**TG 57:8**

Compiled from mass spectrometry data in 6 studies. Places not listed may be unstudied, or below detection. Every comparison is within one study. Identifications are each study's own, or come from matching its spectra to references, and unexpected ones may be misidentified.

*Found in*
  adult (Caenorhabditis elegans)	1 study
  Huh7 cells (Homo sapiens)	1 study
  blood plasma (Homo sapiens)	1 study
  esophageal squamous cell carcinoma cells (Homo sapiens)	1 study
  monocyte-derived macrophages (Homo sapiens with Mycobacterium tuberculosis)	1 study
  ovary (Mytilus edulis)	1 study
  testis (Mytilus edulis)	1 study

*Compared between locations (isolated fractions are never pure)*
  ovary vs testis, in Mytilus edulis: 1.8× higher (n=43)